# TG 60:8

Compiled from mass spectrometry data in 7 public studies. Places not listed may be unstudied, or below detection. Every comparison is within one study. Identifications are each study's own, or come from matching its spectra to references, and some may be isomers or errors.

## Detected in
* blood plasma (Gadus morhua): 1 study
* breast milk (Homo sapiens): 1 study
* esophageal squamous cell carcinoma cells (Homo sapiens): 1 study
* monocyte-derived macrophages (Homo sapiens with Mycobacterium tuberculosis): 1 study
* ovary (Mytilus edulis): 1 study
* testis (Mytilus edulis): 1 study
* ocean water column (microbial community): 1 study

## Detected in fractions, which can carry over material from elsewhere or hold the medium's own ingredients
* liver, microsomes (Gadus morhua): 1 study

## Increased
* megakaryocytes from bone marrow of C57BL/6J mice; day 7 thrombopoietin culture vs freshly isolated day 0: quantified only in day 7 vehicle (n=3)